**PS 42:7**

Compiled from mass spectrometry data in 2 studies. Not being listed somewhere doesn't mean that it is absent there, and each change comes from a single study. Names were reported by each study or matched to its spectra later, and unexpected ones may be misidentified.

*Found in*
ovary (Mytilus edulis) — 1 study
testis (Mytilus edulis) — 1 study

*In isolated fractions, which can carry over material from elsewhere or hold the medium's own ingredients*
liver, microsomes (Gadus morhua) — 1 study

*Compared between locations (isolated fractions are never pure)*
ovary vs testis [Mytilus edulis]: 21x lower (n=43)